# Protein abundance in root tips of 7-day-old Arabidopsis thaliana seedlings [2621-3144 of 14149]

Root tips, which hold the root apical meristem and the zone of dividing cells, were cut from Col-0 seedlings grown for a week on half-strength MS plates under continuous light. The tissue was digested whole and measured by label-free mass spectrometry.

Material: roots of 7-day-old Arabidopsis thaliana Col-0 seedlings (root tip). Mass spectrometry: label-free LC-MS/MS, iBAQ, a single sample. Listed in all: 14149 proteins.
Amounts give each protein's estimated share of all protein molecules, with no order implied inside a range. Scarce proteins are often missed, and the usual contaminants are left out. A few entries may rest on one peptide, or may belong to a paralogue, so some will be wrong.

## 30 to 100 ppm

| Symbol | Protein name |
| --- | --- |
| 2ODDC23.1 | Homoarginine-6-hydroxylase 2-ODD-C23.1 |
| 4CLL5 | Peroxisomal OPC-8:0-CoA ligase 1 |
| AAP19-1 | AP-1 complex subunit sigma-1 |
| AATP2 | ADP,ATP carrier protein 2, chloroplastic |
| ABC1 | Protein ABC transporter 1, mitochondrial |
| ABCB25 | ABC transporter B family member 25, mitochondrial |
| ABCC2 | ABC transporter C family member 2 |
| ABH1 | Nuclear cap-binding protein subunit 1 |
| ACA11 | Putative calcium-transporting ATPase 11, plasma membrane-type |
| ACA2 | Calcium-transporting ATPase 2, plasma membrane-type |
| ACLA-2 | ATP-citrate synthase alpha chain protein 2 |
| ADT2 | Arogenate dehydratase/prephenate dehydratase 2, chloroplastic |
| AE7 | Protein AE7 |
| AGD12 | ADP-ribosylation factor GTPase-activating protein AGD12 |
| AGO4 | Protein argonaute 4 |
| AHL22 | AT-hook motif nuclear-localized protein 22 |
| AHL24 | AT-hook motif nuclear-localized protein 24 |
| AHL3 | AT-hook motif nuclear-localized protein 3 |
| AL4 | PHD finger protein ALFIN-LIKE 4 |
| APXT | L-ascorbate peroxidase T, chloroplastic |
| APY1 | Apyrase 1 |
| ASA2 | Anthranilate synthase alpha subunit 2, chloroplastic |
| ASD1 | Alpha-L-arabinofuranosidase 1 |
| ASE1 | Amidophosphoribosyltransferase 1, chloroplastic |
| ASN3 | Asparagine synthetase [glutamine-hydrolyzing] 3 |
| ASNAP2 | Alpha-soluble NSF attachment protein 2 |
| At1g02080 | Uncharacterized protein At1g02080 |
| At1g02870 | Nucleolar protein 16 |
| At1g03900 | Uncharacterized protein At1g03900 |
| At1g04680 | Probable pectate lyase 1 |
| At1g05270 | (thale cress) hypothetical protein |
| At1g06640 | 1-aminocyclopropane-1-carboxylate oxidase homolog 2 |
| At1g08220 | AT1G08220-like protein |
| At1g10580 | Pre-mRNA-processing factor 17 |
| At1g13830 | Carbohydrate-binding X8 domain superfamily protein |
| At1g14170 | F7A19.25 protein |
| At1g14710 | (thale cress) hypothetical protein |
| At1g15470 | Serine-threonine kinase receptor-associated protein |
| At1g19860 | Zinc finger CCCH domain-containing protein 6 |
| AT1G20225 |  |
| At1g20770 | Vacuolar ATPase assembly protein VMA22 |
| At1g20970 | Calponin-like domain protein |
| At1g21630 | Calcium-binding EF hand family protein |
| At1g22180 | CRAL-TRIO domain-containing protein |
| At1g22280 | Probable protein phosphatase 2C 9 |
| At1g22510 | E3 ubiquitin-protein ligase RNF170 |
| At1g23130 | At1g23130/T26J12_10 |
| AT1G25211 |  |
| At1g26690 | Transmembrane emp24 domain-containing protein p24delta9 |
| At1g26740 | Large ribosomal subunit protein bL32m |
| At1g27030 | 2-oxoadipate dioxygenase/decarboxylase |
| At1g30130 | At1g30130 |
| At1g30300 | (thale cress) hypothetical protein |
| At1g30470 | SIT4 phosphatase-associated family protein |
| At1g30820 | CTP synthase |
| At1g33680 | KH domain-containing protein |
| At1g36050 | Uncharacterized protein At1g36050 |
| At1g36730 | Probable eukaryotic translation initiation factor 5-1 |
| At1g43690 | Uncharacterized protein At1g43690 |
| AT1G45688 |  |
| At1g47840 | Hexokinase-like 1 protein |
| At1g51410 | NAD-dependent epimerase/dehydratase domain-containing protein |
| At1g51730 | Ubiquitin-conjugating enzyme family protein |
| At1g53645 | Uncharacterized protein At1g53645 |
| At1g56580 | (thale cress) hypothetical protein |
| At1g56680 | chitinase |
| At1g59600 | ZCW7 |
| At1g59960 | NADP-dependent oxidoreductase domain-containing protein |
| At1g60080 | Ribosomal RNA-processing protein 43 |
| At1g63810 | Nucleolar protein |
| At1g64330 | At1g64330 |
| At1g65030 | At1g65030 |
| At1g66070 | Eukaryotic translation initiation factor 3 subunit J |
| At1g66430 | Probable fructokinase-6, chloroplastic |
| At1g66530 | Arginine--tRNA ligase, cytoplasmic |
| At1g67950 | RRM domain-containing protein |
| At1g70190 | F20P5.9 protein |
| At1g71430 | Uncharacterized protein |
| At1g72020 | TonB-dependent heme receptor A |
| At1g72880 | AT1G72880 protein |
| At1g72960 | Protein ROOT HAIR DEFECTIVE 3 homolog 1 |
| At1g74460 | GDSL esterase/lipase At1g74460 |
| At1g75170 | Sec14p-like phosphatidylinositol transfer family protein |
| At1g78830 | EP1-like glycoprotein 2 |
| At1g80270 | Pentatricopeptide repeat-containing protein At1g80270, mitochondrial |
| At1g80480 | CobW C-terminal domain-containing protein |
| At1g80500 | Trafficking protein particle complex subunit 2 |
| At1g80930 | At1g80930/F23A5_23 |
| At2g03505 | At2g03505 |
| At2g04650 | Uncharacterized protein |
| At2g07360 | Uncharacterized protein At2g07360 |
| At2g15860 | DUF7798 domain-containing protein |
| At2g18510 | Splicing factor 3B subunit 4 |
| AT2G18740 |  |
| At2g18770 | Signal recognition particle receptor subunit beta |
| At2g18900 | Uncharacterized protein At2g18900 |
| At2g23390 | Uncharacterized protein |
| At2g23940 | Transmembrane protein |
| At2g25950 | PITH domain protein (DUF1000) |
| At2g26730 | Probable inactive receptor kinase At2g26730 |
| At2g27000 | CYP705A8 |
| AT2G30000 |  |
| At2g30880 | Uncharacterized protein At2g30880 |
| At2g32580 | Transmembrane protein, putative (DUF1068) |
| At2g33630 | 3-beta hydroxysteroid dehydrogenase/isomerase domain-containing protein |
| At2g37470 | Histone H2B.4 |
| At2g38580 | Mitochondrial ATP synthase D chain-related protein |
| At2g38840 | Putative guanylate binding protein |
| At2g38870 | Protease inhibitor |
| At2g40730 | CTEXP |
| At2g43110 | At2g43110 |
| At2g43590 | Endochitinase At2g43590 |
| At2g44310 | (thale cress) hypothetical protein |
| At2g45330 | 2'-phosphotransferase |
| AT2G45730 |  |
| At2g47380 | Probable cytochrome c oxidase subunit 5C-1 |
| At3g04010 | glucan endo-1,3-beta-D-glucosidase |
| At3g04830 | ER membrane protein complex subunit 2 |
| At3g05280 | Protein YIP |
| At3g05500 | REF/SRPP-like protein At3g05500 |
| At3g07180 | GPI transamidase component PIG-S-like protein |
| At3g07460 | Transmembrane protein |
| At3g07810 | Putative RNA-binding protein |
| At3g10530 | BING4 C-terminal domain-containing protein |
| At3g11930 | UspA domain-containing protein |
| At3g13150 | Pentatricopeptide repeat-containing protein At3g13150 |
| At3g15290 | (thale cress) hypothetical protein |
| At3g15410 | Leucine-rich repeat (LRR) family protein |
| At3g15450 | Aluminum induced protein with YGL and LRDR motifs |
| At3g15710 | signal peptidase I |
| At3g15810 | Protein LURP-one-related 12 |
| At3g16760 | At3g16760 |
| At3g16850 | Pectin lyase-like superfamily protein |
| At3g18790 | (thale cress) hypothetical protein |
| At3g18940 | Uncharacterized protein At3g18940 |
| At3g19508 | LYR motif-containing protein At3g19508 |
| At3g21215 | RRM domain-containing protein |
| At3g21540 | Putative WD-repeat protein |
| At3g22290 | Endoplasmic reticulum vesicle transporter protein |
| At3g23530 | AT3g23510/MEE5_5 |
| At3g24530 | AAA-type ATPase family protein / ankyrin repeat family protein |
| At3g25545 | AT3g25550/MWL2_17 |
| At3g26720 | Alpha-mannosidase At3g26720 |
| At3g26760 | Alcohol dehydrogenase-like protein |
| At3g27230 | At3g27230 |
| At3g29034 | Transmembrane protein |
| AT3G47800 |  |
| AT3G50590 |  |
| At3g51470 | Probable protein phosphatase 2C 47 |
| AT3G51610 |  |
| At3g51660 | LS1-like protein |
| At3g52390 | At3g52390 |
| At3g54040 | PAR1 protein |
| AT3G56430 |  |
| At3g58140 | Phenylalanine--tRNA ligase, chloroplastic/mitochondrial |
| At3g62790 | NADH dehydrogenase [ubiquinone] iron-sulfur protein 5-B |
| At4g02860 | Uncharacterized protein At4g02860 |
| At4g08690 | (thale cress) hypothetical protein |
| At4g10280 | (thale cress) hypothetical protein |
| At4g11060 | Single-stranded DNA-binding protein, mitochondrial |
| At4g12790 | GPN-loop GTPase 3 |
| At4g13350 | Uncharacterized protein AT4g13350 |
| At4g13720 | Inosine triphosphate pyrophosphatase |
| At4g15520 | tRNA/rRNA methyltransferase SpoU type domain-containing protein |
| At4g17085 | Membrane lipoprotein |
| At4g21110 | AT4g21110/F7J7_50 |
| At4g21570 | Organic solute transporter ostalpha protein (DUF300) |
| At4g22530 | S-adenosyl-L-methionine-dependent methyltransferases superfamily protein |
| At4g24340 | At4g24340 |
| At4g26650 | HnRNP-like protein |
| At4g28450 | DDB1- and CUL4-associated factor 13 |
| At4g31490 | Coatomer subunit beta-2 |
| At4g32285 | Probable clathrin assembly protein At4g32285 |
| AT4G32780 |  |
| At4g32870 | At4g32870 |
| At4g33400 | Dem-like protein |
| At4g34215 | Probable carbohydrate esterase At4g34215 |
| At4g34412 | At4g34412 |
| At4g35905 | Protein preY, mitochondrial |
| At4g37190 | Protein misato homolog 1 |
| At4g39880 | Large ribosomal subunit protein uL23m |
| At5g01390 | J domain-containing protein |
| At5g02240 | Uncharacterized protein At5g02240 |
| At5g02570 | Histone H2B.9 |
| At5g03430 | FAD synthase |
| At5g03610 | GDSL esterase/lipase At5g03610 |
| At5g03905 | Iron-sulfur assembly protein IscA-like 2, mitochondrial |
| At5g05100 | (thale cress) hypothetical protein |
| At5g05210 | AT5g05210/K2A11_8 |
| At5g06830 | CDK5RAP3 protein homolog |
| At5g07340 | Calnexin homolog 2 |
| AT5G08580 |  |
| At5g09890 | non-specific serine/threonine protein kinase |
| At5g11340 | Acyl-CoA N-acyltransferases (NAT) superfamily protein |
| At5g13560 | At5g13560 |
| At5g14170 | SWI/SNF complex component SNF12 homolog |
| At5g14600 | tRNA (adenine(58)-N(1))-methyltransferase |
| At5g15810 | tRNA (guanine(26)-N(2))-dimethyltransferase 1 |
| AT5G17440 |  |
| At5g18420 | CCR4-NOT transcription complex subunit 11 |
| At5g19050 | Uncharacterized protein |
| At5g20660 | Zn-dependent exopeptidases superfamily protein |
| At5g22020 | At5g22020 |
| At5g23250 | Succinate--CoA ligase [ADP-forming] subunit alpha-2, mitochondrial |
| At5g23400 | (thale cress) hypothetical protein |
| At5g25940 | Nodulin-like protein |
| AT5G35430 |  |
| AT5G40660 |  |
| AT5G42090 |  |
| At5g42570 | Endoplasmic reticulum transmembrane protein |
| At5g42850 | Thioredoxin-like protein Clot |
| At5g48900 | Probable pectate lyase 20 |
| At5g49555 | Pyridine nucleotide-disulfide oxidoreductase domain-containing protein 2 |
| AT5G50310 |  |
| At5g51880 | Fe2OG dioxygenase domain-containing protein |
| At5g55530 | (thale cress) hypothetical protein |
| At5g55610 | Isopentenyl-diphosphate delta-isomerase |
| At5g57625 | Pathogenesis-related protein 1 |
| At5g58090 | Glucan endo-1,3-beta-glucosidase 6 |
| At5g64030 | Probable methyltransferase PMT26 |
| At5g64270 | Nuclear protein-like |
| At5g65750 | 2-oxoglutarate dehydrogenase, E1 component |
| At5g66590 | (thale cress) hypothetical protein |
| ATE1 |  |
| ATJ15 | Chaperone protein dnaJ 15 |
| ATO | Splicing factor SF3a60 homolog |
| ATRPC14 |  |
| ATS3A | Embryo-specific protein ATS3A |
| ATTI4 | Defensin-like protein 196 |
| AXY4 | Xyloglucan O-acetyltransferase 1 |
| BGLU16 | Beta-glucosidase 16 |
| BGLU42 | Beta-glucosidase 42 |
| BHP | Serine/threonine-protein kinase 12 |
| BIG3 | Brefeldin A-inhibited guanine nucleotide-exchange protein 3 |
| BRIX1-2 | Ribosome biogenesis protein BRX1 homolog 2 |
| BRN1 | RNA-binding protein BRN1 |
| BSK1 | Serine/threonine-protein kinase BSK1 |
| BSK7 | Serine/threonine-protein kinase BSK7 |
| BSL2 | Serine/threonine-protein phosphatase BSL2 |
| BZIP18 | bZIP transcription factor 18 |
| C50 | Chaperone protein dnaJ 50 |
| CAR1 | Protein C2-DOMAIN ABA-RELATED 1 |
| CDC25 | Dual specificity phosphatase Cdc25 |
| CDC5 | Cell division cycle 5-like protein |
| CESA1 | Cellulose synthase A catalytic subunit 1 [UDP-forming] |
| CESA6 | Cellulose synthase A catalytic subunit 6 [UDP-forming] |
| CIP1 | COP1-interactive protein 1 |
| CK1 | Probable choline kinase 1 |
| CKA3 | Casein kinase II subunit alpha-3 |
| CKS1 | Cyclin-dependent kinases regulatory subunit 1 |
| CLC-B | Chloride channel protein CLC-b |
| CLPB3 | Chaperone protein ClpB3, chloroplastic |
| CLPP4 | ATP-dependent Clp protease proteolytic subunit 4, chloroplastic |
| CLPP6 | ATP-dependent Clp protease proteolytic subunit 6, chloroplastic |
| CML20 | Probable calcium-binding protein CML20 |
| CML50 | Probable calcium-binding protein CML50 |
| COG4 | Conserved oligomeric Golgi complex subunit 4 |
| COG7 | Conserved oligomeric Golgi complex subunit 7 |
| COQ3 | Ubiquinone biosynthesis O-methyltransferase, mitochondrial |
| COQ5 | 2-methoxy-6-polyprenyl-1,4-benzoquinol methylase, mitochondrial |
| COV1 | Protein CONTINUOUS VASCULAR RING 1 |
| CPEFG | Elongation factor G, chloroplastic |
| CPK21 | Calcium-dependent protein kinase 21 |
| CPSF73-I | Cleavage and polyadenylation specificity factor subunit 3-I |
| CSN7 | COP9 signalosome complex subunit 7 |
| CSP1 | Cold shock protein 1 |
| CuAOgamma1 | Amine oxidase [copper-containing] gamma 1 |
| CXE18 | Probable carboxylesterase 18 |
| CXE20 | Carboxylesterase 20 |
| CYB561A | Transmembrane ascorbate ferrireductase 1 |
| CYP21-2 | Peptidyl-prolyl cis-trans isomerase CYP21-2 |
| CYP23 | Peptidyl-prolyl cis-trans isomerase CYP23 |
| CYP71B6 | Cytochrome P450 71B6 |
| CYP82F1 |  |
| CYSD1 | Bifunctional L-3-cyanoalanine synthase/cysteine synthase D1 |
| D14 | Strigolactone esterase D14 |
| DAPB2 | 4-hydroxy-tetrahydrodipicolinate reductase 2, chloroplastic |
| DCI1 | Delta(3,5)-Delta(2,4)-dienoyl-CoA isomerase, peroxisomal |
| DEX1 | Protein DEFECTIVE IN EXINE FORMATION 1 |
| DGAT2 | Diacylglycerol O-acyltransferase 2 |
| DIR21 | Dirigent protein 21 |
| DIT2-1 | Dicarboxylate transporter 2.1, chloroplastic |
| DMP2 | Protein DMP2 |
| DPMS1 | Dolichol-phosphate mannosyltransferase subunit 1 |
| DRT100 | DNA damage-repair/toleration protein DRT100 |
| ECA2 | Calcium-transporting ATPase 2, endoplasmic reticulum-type |
| ECT3 | YTH domain-containing protein ECT3 |
| EHD1 | EH domain-containing protein 1 |
| EMB1187 | Probable ethanolamine kinase |
| ENODL9 | Early nodulin-like protein 9 |
| EP3 | Endochitinase EP3 |
| EPSIN2 | Clathrin interactor EPSIN 2 |
| ETFA | Electron transfer flavoprotein subunit alpha, mitochondrial |
| ETFB | Electron transfer flavoprotein subunit beta, mitochondrial |
| EXA1 | Protein ESSENTIAL FOR POTEXVIRUS ACCUMULATION 1 |
| FAD3 | Acyl-lipid omega-3 desaturase (cytochrome b5), endoplasmic reticulum |
| FAHD1 | Oxaloacetate tautomerase FAHD1, mitochondrial |
| FEN1 | Flap endonuclease 1 |
| FER4 | Ferritin-4, chloroplastic |
| FLA10 | Fasciclin-like arabinogalactan protein 10 |
| FREE1 | Protein FREE1 |
| FRO2 | Ferric reduction oxidase 2 |
| FTSZ1 | Cell division protein FtsZ homolog 1, chloroplastic |
| GAPB | Glyceraldehyde-3-phosphate dehydrogenase GAPB, chloroplastic |
| GASA4 | Gibberellin-regulated protein 4 |
| GAUT1 | Polygalacturonate 4-alpha-galacturonosyltransferase |
| GC5 | Golgin candidate 5 |
| GC6 | Golgin candidate 6 |
| GEBPL | GLABROUS1 enhancer-binding protein-like |
| GET3B | ATPase GET3B |
| GGAT2 | Glutamate--glyoxylate aminotransferase 2 |
| GH3.17 | Indole-3-acetic acid-amido synthetase GH3.17 |
| GIP1 | GBF-interacting protein 1 |
| GK-2 | Guanylate kinase 2 |
| GLCAK1 | Glucuronokinase 1 |
| GNTI | Alpha-1,3-mannosyl-glycoprotein 2-beta-N-acetylglucosaminyltransferase |
| gpmA2 | 2,3-bisphosphoglycerate-dependent phosphoglycerate mutase 2 |
| GPX5 | Probable glutathione peroxidase 5 |
| GRF9 | 14-3-3-like protein GF14 mu |
| GSA1 | Glutamate-1-semialdehyde 2,1-aminomutase 1, chloroplastic |
| GSTU28 | Glutathione S-transferase U28 |
| GYRA | DNA gyrase subunit A, chloroplastic/mitochondrial |
| GYRBM | DNA gyrase subunit B, mitochondrial |
| HAG3 | Elongator complex protein 3 |
| HEMB1 | Delta-aminolevulinic acid dehydratase 1, chloroplastic |
| HEN2 | DExH-box ATP-dependent RNA helicase DExH10 |
| HERK1 | Receptor-like protein kinase HERK 1 |
| HIR1 | Hypersensitive-induced response protein 1 |
| HIR3 | Hypersensitive-induced response protein 3 |
| HISN8 | Histidinol dehydrogenase, chloroplastic |
| HMGB5 | High mobility group B protein 5 |
| HOL3 | Probable thiol methyltransferase 2 |
| HOP3 | Hsp70-Hsp90 organizing protein 3 |
| HRD3A | ERAD-associated E3 ubiquitin-protein ligase component HRD3A |
| HY5 | Transcription factor HY5 |
| IAR1 | IAA-alanine resistance protein 1 |
| IMP1B | Mitochondrial ATP-independent inner membrane protease subunit 2 |
| IMP4 |  |
| IPK2b | Inositol polyphosphate multikinase beta |
| IPUT1 | Inositol phosphorylceramide glucuronosyltransferase 1 |
| JOX2 | Jasmonate-induced oxygenase 2 |
| KNAT4 | Homeobox protein knotted-1-like 4 |
| KTI4 | Kunitz trypsin inhibitor 4 |
| LARP1A | La-related protein 1A |
| LARP6B | La-related protein 6B |
| LAX3 | Auxin transporter-like protein 3 |
| LIS | U4/U6 small nuclear ribonucleoprotein PRP4-like protein |
| LOX1 | Linoleate 9S-lipoxygenase 1 |
| LPCAT1 | Lysophospholipid acyltransferase 1 |
| LPPG | Lipid phosphate phosphatase gamma |
| LRS1 |  |
| LRX5 | Leucine-rich repeat extensin-like protein 5 |
| LSG1-2 | GTPase LSG1-2 |
| LSM4 | Sm-like protein LSM4 |
| LTPG14 | Non-specific lipid transfer protein GPI-anchored 14 |
| LUH | Transcriptional corepressor LEUNIG_HOMOLOG |
| LYM2 | LysM domain-containing GPI-anchored protein 2 |
| MAMYB | Transcription factor MAMYB |
| MAP65-1 | 65-kDa microtubule-associated protein 1 |
| MBF1A | Multiprotein-bridging factor 1a |
| MBS2 | Protein METHYLENE BLUE SENSITIVITY 2 |
| MDH2 | Malate dehydrogenase 2, cytoplasmic |
| MEB1 | Membrane protein of ER body 1 |
| MKK2 | Mitogen-activated protein kinase kinase 2 |
| MNS3 | Mannosyl-oligosaccharide 1,2-alpha-mannosidase MNS3 |
| MO2 | Monooxygenase 2 |
| MORF5 | Multiple organellar RNA editing factor 5, chloroplastic/mitochondrial |
| MSBP2 | Membrane steroid-binding protein 2 |
| MSL9 | Mechanosensitive ion channel protein 9 |
| MSRA3 | Peptide methionine sulfoxide reductase A3 |
| MSRB7 | Peptide methionine sulfoxide reductase B7 |
| MTP1 | Metal tolerance protein 1 |
| MTV1 | Protein MODIFIED TRANSPORT TO THE VACUOLE 1 |
| MUB3 | Membrane-anchored ubiquitin-fold protein 3 |
| MVD2 | Diphosphomevalonate decarboxylase MVD2, peroxisomal |
| NANA | Aspartic proteinase NANA, chloroplast |
| NCBP | Eukaryotic translation initiation factor NCBP |
| ND2 | NADH-ubiquinone oxidoreductase chain 2 |
| NHL3 | NDR1/HIN1-like protein 3 |
| NIA2 | Nitrate reductase [NADH] 2 |
| NIP1-1 | Aquaporin NIP1-1 |
| NPF6.3 | Protein NRT1/ PTR FAMILY 6.3 |
| NRPB11 | DNA-directed RNA polymerases II, IV and V subunit 11 |
| NRPB2 | DNA-directed RNA polymerase II subunit 2 |
| NRPB8A | DNA-directed RNA polymerases II and V subunit 8A |
| NUA | Nuclear-pore anchor |
| NUDT16 | Nudix hydrolase 16, mitochondrial |
| NUDT25 | Nudix hydrolase 25 |
| NUG2 | Nuclear/nucleolar GTPase 2 |
| NUP155 | Nuclear pore complex protein NUP155 |
| NUP58 | Nuclear pore complex protein NUP58 |
| NUP93A | Nuclear pore complex protein NUP93A |
| OEP37 | Outer envelope pore protein 37, chloroplastic |
| OS9 | Protein OS-9 homolog |
| OTU5 | OVARIAN TUMOR DOMAIN-containing deubiquitinating enzyme 5 |
| P4H10 | Probable prolyl 4-hydroxylase 10 |
| P4H7 | Probable prolyl 4-hydroxylase 7 |
| P5CSA | Delta-1-pyrroline-5-carboxylate synthase A |
| PAE3 | Pectin acetylesterase 3 |
| PAE5 | Pectin acetylesterase 5 |
| PAL4 | Phenylalanine ammonia-lyase 4 |
| PANK2 | Pantothenate kinase 2 |
| PAO4 | Probable polyamine oxidase 4 |
| PAS2 | Very-long-chain (3R)-3-hydroxyacyl-CoA dehydratase PASTICCINO 2 |
| PBC2 | Proteasome subunit beta type-3-B |
| PBP2 | PYK10-binding protein 2 |
| PCK2 | Phosphoenolpyruvate carboxykinase (ATP) 2 |
| PCNA2 | Proliferating cell nuclear antigen 2 |
| PCR2 | Protein PLANT CADMIUM RESISTANCE 2 |
| PDIL5-3 | Protein disulfide-isomerase 5-3 |
| PERK1 | Proline-rich receptor-like protein kinase PERK1 |
| PEX4 | Protein PEROXIN-4 |
| PFD6 | Prefoldin subunit 6 |
| PGLP2 | Phosphoglycolate phosphatase 2 |
| PGM | Phosphoglycerate mutase-like protein |
| PH1 | Pleckstrin homology domain-containing protein 1 |
| PHF1 | SEC12-like protein 1 |
| PHOX4 | Protein PHOX4 |
| PHS1 | Alpha-glucan phosphorylase 1 |
| PHT1-3 | Probable inorganic phosphate transporter 1-3 |
| PILS5 | Protein PIN-LIKES 5 |
| PMD1 | Peroxisomal and mitochondrial division factor 1 |
| PMDH2 | Malate dehydrogenase 2, peroxisomal |
| PMEI7 | Pectinesterase inhibitor 7 |
| PNP2 | Polyribonucleotide nucleotidyltransferase 2, mitochondrial |
| PP16-1 | 16 kDa phloem protein 1 |
| PP2AB2 | Serine/threonine protein phosphatase 2A 55 kDa regulatory subunit B beta isoform |
| PRDA1 | Protein PEP-RELATED DEVELOPMENT ARRESTED 1, chloroplastic |
| PRMT3 | Probable protein arginine N-methyltransferase 3 |
| PTEN2A | Phosphatidylinositol 3,4,5-trisphosphate 3-phosphatase and protein-tyrosine-phosphatase PTEN2A |
| PTI11 | PTI1-like tyrosine-protein kinase 1 |
| PUR2 | Phosphoribosylamine--glycine ligase, chloroplastic |
| PUX10 | Plant UBX domain-containing protein 10 |
| PUX5 | Plant UBX domain-containing protein 5 |
| PUX7 | Plant UBX domain-containing protein 7 |
| PUX8 | Plant UBX domain-containing protein 8 |
| RABB1B | Ras-related protein RABB1b |
| RABD2A | Ras-related protein RABD2a |
| RABG3E | Ras-related protein RABG3e |
| RAR1 | Cysteine and histidine-rich domain-containing protein RAR1 |
| RDM16 | Protein RDM16 |
| RER3 | Protein RETICULATA-RELATED 3, chloroplastic |
| RFC4 | Replication factor C subunit 4 |
| RGTA1 | Geranylgeranyl transferase type-2 subunit alpha 1 |
| RH28 | DEAD-box ATP-dependent RNA helicase 28 |
| RH3 | DEAD-box ATP-dependent RNA helicase 3, chloroplastic |
| RH37 | DEAD-box ATP-dependent RNA helicase 37 |
| RPL10AC | Large ribosomal subunit protein uL1x |
| RPL13AD | Large ribosomal subunit protein uL13w |
| RPL26B | Large ribosomal subunit protein uL24y |
| RPN2B | 26S proteasome non-ATPase regulatory subunit 1 homolog B |
| RPN3B | 26S proteasome non-ATPase regulatory subunit 3 homolog B |
| RPS12 | Small ribosomal subunit protein uS12m |
| RPS17C | Small ribosomal subunit protein eS17x |
| RPS29A | Small ribosomal subunit protein uS14z/uS14y/uS14x |
| RPS2D | Small ribosomal subunit protein uS5w |
| RPS4D | Small ribosomal subunit protein eS4x |
| RRP4 | Exosome complex component RRP4 homolog |
| RRP41L | Exosome complex component RRP41-like |
| RRP46 | Exosome complex exonuclease RRP46 homolog |
| S-ACP-DES1 | Stearoyl-[acyl-carrier-protein] 9-desaturase 1, chloroplastic |
| SAC6 | Phosphoinositide phosphatase SAC6 |
| SAT5 | Serine acetyltransferase 5 |
| SCAMP4 | Secretory carrier-associated membrane protein 4 |
| SCPL26 | Serine carboxypeptidase-like 26 |
| SDR1 | (+)-neomenthol dehydrogenase |
| SEC23E | Protein transport protein SEC23 E |
| SEC24C | Protein transport protein SEC24 C |
| SEH1 | Protein SEH1 |
| SH3P2 | SH3 domain-containing protein 2 |
| SIP1-1 | Aquaporin SIP1-1 |
| SNF4 | Sucrose nonfermenting 4-like protein |
| SNX2A | Sorting nexin 2A |
| SPMS | Spermine synthase |
| SPP1 | Probable sucrose-phosphatase 1 |
| SPP3A | Probable sucrose-phosphatase 3a |
| SPS1 | Sucrose-phosphate synthase 1 |
| SPT16 | FACT complex subunit SPT16 |
| SPT6 | Transcription elongation factor SPT6 homolog |
| SRK2A | Serine/threonine-protein kinase SRK2A |
| SRP9 | Signal recognition particle 9 kDa protein |
| SSL6 | Protein STRICTOSIDINE SYNTHASE-LIKE 6 |
| STR2 | Thiosulfate/3-mercaptopyruvate sulfurtransferase 2 |
| STY17 | Serine/threonine-protein kinase STY17 |
| STY46 | Serine/threonine-protein kinase STY46 |
| SWA1 | Protein SLOW WALKER 1 |
| TAAC | Thylakoid ADP,ATP carrier protein, chloroplastic |
| TBL37 | Protein trichome birefringence-like 37 |
| TDX | TPR repeat-containing thioredoxin TDX |
| TGD2 | Protein TRIGALACTOSYLDIACYLGLYCEROL 2, chloroplastic |
| TGD5 | Protein TRIGALACTOSYLDIACYLGLYCEROL 5, chloroplastic |
| THY-1 | Bifunctional dihydrofolate reductase-thymidylate synthase 1 |
| TIM22-4 | Mitochondrial import inner membrane translocase subunit TIM22-4 |
| TOC132 | Translocase of chloroplast 132, chloroplastic |
| TOL2 | TOM1-like protein 2 |
| TOL3 | TOM1-like protein 3 |
| TOM1 | Tobamovirus multiplication protein 1 |
| TPC1 | Two pore calcium channel protein 1 |
| TRM9 | tRNA (carboxymethyluridine(34)-5-O)-methyltransferase |
| TRX4 | Thioredoxin H4 |
| U2AF65B | Splicing factor U2af large subunit B |
| UBL5 | Ubiquitin-like protein 5 |
| UCH2 | Ubiquitin carboxyl-terminal hydrolase 2 |
| UGT73B1 | UDP-glycosyltransferase 73B1 |
| UGT74E2 | UDP-glycosyltransferase 74E2 |
| UGT79B8 | UDP-glycosyltransferase 79B8 |
| UGT84A2 | UDP-glycosyltransferase 84A2 |
| UKL3 | Uridine kinase-like protein 3 |
| UPL2 | E3 ubiquitin-protein ligase UPL2 |
| USP | UDP-sugar pyrophosphorylase |
| VHA-a1 | V-type proton ATPase subunit a1 |
| VPS53 | Vacuolar protein sorting-associated protein 53 A |
| VTC4 | Inositol-phosphate phosphatase |
| VTE3 | 2-methyl-6-phytyl-1,4-hydroquinone methyltransferase, chloroplastic |
| WHY1 | Single-stranded DNA-binding protein WHY1, chloroplastic |
| WHY2 | Single-stranded DNA-binding protein WHY2, mitochondrial |
| WHY3 | Single-stranded DNA-binding protein WHY3, chloroplastic |
| WLIM2B | LIM domain-containing protein WLIM2b |
| WLIN2A | LIM domain-containing protein WLIM2a |
| XCT | Protein XAP5 CIRCADIAN TIMEKEEPER |
| XI-K | Myosin-17 |
| XRN3 | 5'-3' exoribonuclease 3 |
| XTH8 | Probable xyloglucan endotransglucosylase/hydrolase protein 8 |
| ZEU1 | Thymidylate kinase |